**Fecal metabolites of Collaborative Cross mice at their breeding facility on standard chow**

Feces were collected at 12 weeks of age from males and females of about thirty Collaborative Cross strains. This genetically diverse mouse panel was bred from eight founder strains. The mice were raised at their original facility on PicoLab Rodent Diet 20, and metabolites were extracted with cold methanol, derivatized and measured by untargeted GC-MS.

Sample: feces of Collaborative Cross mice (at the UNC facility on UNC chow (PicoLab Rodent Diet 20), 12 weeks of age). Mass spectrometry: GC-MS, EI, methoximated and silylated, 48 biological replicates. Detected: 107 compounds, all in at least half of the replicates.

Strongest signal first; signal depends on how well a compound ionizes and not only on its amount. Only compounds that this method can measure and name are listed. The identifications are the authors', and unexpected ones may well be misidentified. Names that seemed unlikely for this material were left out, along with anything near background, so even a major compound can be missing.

Rank	Compound
1	Glucose
2	Palmitic acid
3	Linoleic acid
4	Oleic acid
5	Glycerol
6	beta-Sitosterol
7	Leucine
8	Tyrosine
9	Stearic acid
10	Alanine
11	Lactic acid
12	Arabinose
13	Isoleucine
14	5-Hydroxyindoleacetic acid
15	Valine
16	Cholesterol
17	Proline
18	Ribose
19	Phenylalanine
20	Campesterol
21	Xylose
22	Methionine
23	24-Ethylcoprostanol
24	Uracil
25	Succinic acid
26	Stigmasterol
27	Sebacic acid
28	3-(3-Hydroxyphenyl)propanoic acid
29	Glutamic acid
30	Pyroglutamic acid
31	5-Aminopentanoic acid
32	Lysine
33	Galactose
34	Threonine
35	N-Acetylglucosamine
36	Tryptophan
37	Mannose
38	4-Hydroxyphenylacetic acid
39	Maltose
40	Glycine
41	Serine
42	11-Eicosenoic acid
43	Fructose
44	Myristic acid
45	Fucose
46	Pentadecanoic acid
47	Arachidic acid
48	Hydrocinnamic acid
49	Adenine
50	Desaminotyrosine
51	MG 16:0
52	myo-Inositol
53	Phytosphingosine
54	Coprostanol
55	2-Hydroxyisocaproic acid
56	Glycerol 3-phosphate
57	Heptadecanoic acid
58	1-Hexadecanol
59	Hypoxanthine
60	Sphingosine
61	Batyl alcohol
62	Cellobiose
63	Nicotinic acid
64	Pipecolic acid
65	2,3-Butanediol
66	N-Acetylserine
67	Behenic acid
68	Palmitoleic acid
69	alpha-Tocopherol
70	2-Aminobutyric acid
71	2-Hydroxy-3-methylbutyric acid
72	Xanthine
73	Citrulline
74	Benzoic acid
75	Sphinganine
76	4-Guanidinobutanoic acid
77	Glutamine
78	Threitol
79	Cholic acid
80	Trehalose
81	Cysteine
82	Phenyllactic acid
83	Pyruvic acid
84	5-Hydroxypentanoic acid
85	6-Hydroxynicotinic acid
86	Thymine
87	Pantothenic acid
88	Glyceric acid
89	4-Hydroxybenzoic acid
90	Homoserine
91	2-Hydroxy-3-methylpentanoic acid
92	3-Methyl-2-oxobutanoic acid
93	3-Hydroxyphenylacetic acid
94	Ornithine
95	Caprylic acid
96	Sucrose
97	Lauric acid
98	Glycolic acid
99	Ketoleucine
100	Pseudouridine
101	Capric acid
102	3-Hydroxybutyric acid
103	p-Cresol
104	3-Aminoisobutyric acid
105	2-Hydroxyglutaric acid
106	Vanillic acid
107	Fumaric acid

Glucose heads the list, with palmitic, linoleic and oleic acids, glycerol and beta-sitosterol close behind. Free amino acids such as leucine, tyrosine and alanine are also prominent. The microbial sterol products 24-ethylcoprostanol and coprostanol are detected, as are diet-derived plant sterols.